Hexuronic acid

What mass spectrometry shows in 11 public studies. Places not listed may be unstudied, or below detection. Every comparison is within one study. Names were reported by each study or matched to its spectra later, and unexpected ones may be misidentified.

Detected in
rumen fluid (Bos grunniens)  1 study
leaf (Camellia sinensis)  1 study
feces (Homo sapiens)  1 study
saliva (Homo sapiens)  1 study
feces (Mus musculus)  1 study
colon contents (Mus musculus)  1 study
colon (Mus musculus)  1 study
intestinal contents (Siniperca chuatsi)  1 study
fruit (Solanum lycopersicum)  1 study
grassland soil (microbial community)  1 study

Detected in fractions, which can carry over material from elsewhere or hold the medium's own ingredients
root, root exudate (Prunus persica)  1 study